Title: HEPES

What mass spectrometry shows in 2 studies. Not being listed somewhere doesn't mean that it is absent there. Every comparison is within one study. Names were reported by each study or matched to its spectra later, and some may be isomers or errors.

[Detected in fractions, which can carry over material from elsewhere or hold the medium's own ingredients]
• blastocyst, culture medium (Homo sapiens) [1 study]
• cultured cells, culture medium (Trypanosoma congolense) [1 study]
• culture medium (Trypanosoma congolense) [1 study]